# Ser-Thr

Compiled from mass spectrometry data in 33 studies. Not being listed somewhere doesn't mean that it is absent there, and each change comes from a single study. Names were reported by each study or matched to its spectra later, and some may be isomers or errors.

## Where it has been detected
feces (Homo sapiens) [4 studies]
feces (Mus musculus) [3 studies]
colon contents (Mus musculus) [3 studies]
cecal contents (Mus musculus) [2 studies]
intestinal contents (Acrossocheilus fasciatus) [1 study]
whole larva (Bombyx mori) [1 study]
feces (Bos taurus) [1 study]
intestine (Ctenopharyngodon idella) [1 study]
hindgut (Cyprinus carpio) [1 study]
hindgut (Cyprinus carpio with Aeromonas hydrophila) [1 study]
head (Drosophila melanogaster) [1 study]
liver (Eleutheronema tetradactylum) [1 study]
cultured cells (Escherichia coli) [1 study]
cecal contents (Gallus gallus) [1 study]
liver (Homo sapiens) [1 study]
saliva (Homo sapiens) [1 study]
colon (Mus musculus) [1 study]
gut contents (Mus musculus) [1 study]
intestinal contents (Mus musculus) [1 study]
intestinal contents (Mus musculus with Escherichia coli) [1 study]
bone marrow-derived macrophages (Mus musculus) [1 study]
gill (Penaeus vannamei) [1 study]
intestine (Seriola dumerili) [1 study]
intestinal contents (Siniperca chuatsi) [1 study]
cultured cells (Staphylococcus aureus) [1 study]

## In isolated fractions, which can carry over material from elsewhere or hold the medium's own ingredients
cell suspension culture, soluble fraction (Arabidopsis thaliana) [1 study]
cultured cells, culture medium (Pseudarthrobacter oxydans) [1 study]
cultured cells, culture medium (Saccharomyces cerevisiae) [1 study]
cultured cells, culture medium (Saccharomyces cerevisiae with Weissella confusa) [1 study]
cultured cells, culture medium (Weissella confusa) [1 study]